Amino acids and biogenic amines in bone marrow aspirate plasma of rhesus macaques at the first sampling point of a Plasmodium knowlesi infection study

Bone marrow was aspirated from the iliac crest of rhesus macaques infected with Plasmodium knowlesi sporozoites, at the first of five scheduled time points, and its plasma was separated by centrifugation. A targeted liquid chromatography tandem mass spectrometry panel measured amino acids and biogenic amines.

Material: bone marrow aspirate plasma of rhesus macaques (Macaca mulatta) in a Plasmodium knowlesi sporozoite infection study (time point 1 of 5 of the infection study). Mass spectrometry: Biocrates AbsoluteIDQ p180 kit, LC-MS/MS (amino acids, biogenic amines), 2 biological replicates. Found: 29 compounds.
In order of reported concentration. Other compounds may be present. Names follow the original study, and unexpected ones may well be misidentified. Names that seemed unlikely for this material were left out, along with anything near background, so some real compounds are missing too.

* Glutamine
* Alanine
* Valine
* Proline
* Lysine
* Taurine
* Leucine
* Glutamic acid
* Histidine
* Serine
* Isoleucine
* Arginine
* Creatinine
* Phenylalanine
* Threonine
* Tryptophan
* Tyrosine
* Asparagine
* Ornithine
* Aspartic acid
* Citrulline
* trans-4-Hydroxyproline
* Kynurenine
* Spermidine
* 2-Aminoadipic acid
* Spermine
* ADMA
* Carnosine
* Serotonin

Glutamine, alanine and valine are the most abundant, and glutamic acid is prominent. Spermidine and spermine, polyamines tied to cell proliferation, are detected in this fluid from a haematopoietic tissue. Marrow aspirates contain admixed peripheral blood.